Shoot polar metabolites of Lotus burttii under gradual NaCl stress

Lotus burttii, a wild relative of the model legume Lotus japonicus, was grown in soil and irrigated with nutrient solution. From day 8 the salt in the solution was raised in steps to 50, 100 and 150 mM NaCl, and controls received none. Whole shoots (leaves, petioles and stems) were harvested from vegetative, non-nodulated plants after 32 days, and their polar extracts were profiled by GC-MS.

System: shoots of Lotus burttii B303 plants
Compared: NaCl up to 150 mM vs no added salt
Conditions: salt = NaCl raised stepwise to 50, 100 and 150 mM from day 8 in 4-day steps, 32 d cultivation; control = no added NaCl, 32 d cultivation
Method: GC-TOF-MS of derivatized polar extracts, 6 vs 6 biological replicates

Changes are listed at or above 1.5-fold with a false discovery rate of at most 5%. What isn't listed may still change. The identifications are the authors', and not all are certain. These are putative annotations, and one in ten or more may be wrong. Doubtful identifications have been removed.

Of 48 compounds tested, 19 were higher and 5 lower in “salt” than in “control”.

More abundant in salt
Pipecolic acid: 35×, 6/6 agree; Proline: 34×, 6/6 agree; Asparagine: 3.9×, 6/6 agree; Glycerophosphoglycerol: 3.4×, 6/6 agree; Glyceric acid: 3.3×, 6/6 agree; Serine: 3.1×, 6/6 agree; 3-Hydroxy-3-methylglutaric acid: 2.6×, 6/6 agree; Dehydroascorbic acid: 2.5×, 6/6 agree; Glucose: 2.3×, 6/6 agree; Trehalose: 2.3×, 6/6 agree; Fructose: 2.3×, 6/6 agree; Threonine: 2.2×, 6/6 agree; Glutamic acid: 2.1×, 6/6 agree; 3-Cyanoalanine: 2.1×, 5/6 agree; 4-O-Methyl-myo-inositol: 1.9×, 6/6 agree; Citramalic acid: 1.8×, 6/6 agree; Caffeic acid: 1.7×, 3/3 agree; Spermidine: 1.7×, 5/5 agree; Methyl glucoside: 1.7×, 6/6 agree.

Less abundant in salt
Fumaric acid: 2.5×, 6/6 agree; Gulonic acid: 2.2×, 6/6 agree; 4-Hydroxycinnamic acid: 1.9×, 6/6 agree; Threonic acid: 1.9×, 6/6 agree; Erythronic acid: 1.8×, 6/6 agree.

Pipecolic acid and proline rise more than thirtyfold under salt. Both are compatible solutes that plants accumulate under osmotic stress. Glucose, fructose and trehalose increase more modestly, while fumaric acid and the ascorbate breakdown products threonic and erythronic acid fall.